Title: CE 22:5

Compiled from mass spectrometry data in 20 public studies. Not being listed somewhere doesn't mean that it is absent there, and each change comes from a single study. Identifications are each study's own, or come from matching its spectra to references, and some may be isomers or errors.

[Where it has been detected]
- blood plasma (Homo sapiens)	7 studies
- blood serum (Homo sapiens)	2 studies
- Huh7 cells (Homo sapiens)	1 study
- heart left ventricle (Homo sapiens)	1 study
- neuroblastoma PDX-derived organoid cells (Homo sapiens)	1 study
- SH-SY5Y cells (Homo sapiens)	1 study
- OVCAR-8 cells (Homo sapiens)	1 study
- EO771 cells (Mus musculus)	1 study
- heart (Mus musculus)	1 study
- retina (Mus musculus)	1 study
- liver (Mus musculus)	1 study
- blubber (Tursiops truncatus)	1 study

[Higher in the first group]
- MBOAT7 sgRNA vs non-targeting sgRNA, both with empty vector [human OVCAR-8 ovarian carcinoma cells]: 1.6-fold (n=3)
- MBOAT7 sgRNA vs non-targeting sgRNA, both with MMD overexpression [human OVCAR-8 ovarian carcinoma cells]: 2.6-fold (n=3)
- MBOAT7 sgRNA vs non-targeting sgRNA, both in non-targeting control background [human OVCAR-8 ovarian carcinoma cells]: 1.6-fold (n=3)

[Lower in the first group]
- A769662 (8 h) vs DMSO [SV40 large T-immortalized mouse embryonic fibroblasts]: 2.2-fold (n=3)
- MMD re-expression vs empty vector, both in MMD knockout [human OVCAR-8 ovarian carcinoma cells]: 2.3-fold (n=3)
- MMD overexpression vs empty vector, both with non-targeting sgRNA [human OVCAR-8 ovarian carcinoma cells]: 1.5-fold (n=3)
- oxygen-induced retinopathy vs normal development, postnatal day 15 [retinas of C57BL/6J mouse pups]: 1.6-fold (n=6)